**Dihydroartemisinin after 60 minutes in Plasmodium falciparum trophozoites: positive-mode metabolomics**

Enriched P. falciparum 3D7 trophozoites inside human red blood cells were treated with dihydroartemisinin (DHA) at ten times its IC50, or with DMSO, for one hour. DHA is the active metabolite of the artemisinins. It is activated by iron or haem released during hemoglobin digestion and then damages many parasite proteins. Hemoglobin breakdown in the food vacuole also produces short peptides that can be measured.

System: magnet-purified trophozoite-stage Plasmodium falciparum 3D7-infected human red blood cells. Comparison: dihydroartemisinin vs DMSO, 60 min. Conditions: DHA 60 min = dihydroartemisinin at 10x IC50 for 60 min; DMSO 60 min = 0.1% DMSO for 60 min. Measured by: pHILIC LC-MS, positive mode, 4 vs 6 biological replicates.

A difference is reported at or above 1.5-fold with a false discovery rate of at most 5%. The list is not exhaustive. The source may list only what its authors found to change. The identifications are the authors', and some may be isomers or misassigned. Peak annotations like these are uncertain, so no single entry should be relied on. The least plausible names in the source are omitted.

Of 3 compounds compared, none was higher and 1 lower in “DHA 60 min” than in “DMSO 60 min”.

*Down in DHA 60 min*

| Name | Factor |
| --- | --- |
| Glu-Pro | 3.2× |

The dipeptide annotated Glu-Pro is lower after DHA. This is a putative annotation, and isomers of the same mass cannot be excluded. The replicates are triplicate cultures from two independent biological experiments, not independent ones.